Stem versus leaf metabolites of vegetative-stage Peucedanum praeruptorum

Stems and leaves of the medicinal Apiaceae species Peucedanum praeruptorum were collected at the vegetative stage from garden-grown plants. They were profiled by untargeted liquid chromatography–mass spectrometry. The species is studied for its coumarins, which arise from the phenylpropanoid pathway.

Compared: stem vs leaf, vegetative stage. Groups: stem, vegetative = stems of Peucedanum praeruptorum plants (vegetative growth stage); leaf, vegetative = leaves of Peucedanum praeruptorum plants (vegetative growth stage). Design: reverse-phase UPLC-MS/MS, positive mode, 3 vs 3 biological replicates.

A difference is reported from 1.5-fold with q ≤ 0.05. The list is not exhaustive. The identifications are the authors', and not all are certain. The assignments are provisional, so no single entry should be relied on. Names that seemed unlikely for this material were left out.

Of 38 compounds tested, 15 were higher and 5 lower in “stem, vegetative” than in “leaf, vegetative”.

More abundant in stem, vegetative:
metabolite,fold
Glucose 1-phosphate,43x
Histidine,39x
Glutathione disulfide,38x
Arginine,23x
Syringic acid,19x
Inosine,17x
Esculetin,11x
Methionine,8x
AMP,4.8x
2-Aminoadipic acid,4.2x
alpha-Linolenic acid,4.2x
Pro-Leu,4x
Isoleucine,3.9x
Adenine,3.4x
Val-Pro,2.6x

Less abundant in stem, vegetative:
compound,fold
4-Hydroxycinnamic acid,29x
Sinapic acid,3.9x
Marmesin,2.9x
5'-Methylthioadenosine,2.6x
Ferulic acid,2.6x

Compared with leaves, young stems hold more glucose 1-phosphate, free amino acids such as histidine, arginine and methionine, inosine and glutathione disulfide, giving a profile closer to that of roots. Leaves are higher in hydroxycinnamic acids (4-hydroxycinnamic, sinapic and ferulic acid) and in the furanocoumarin precursor marmesin, whereas esculetin is higher in stem.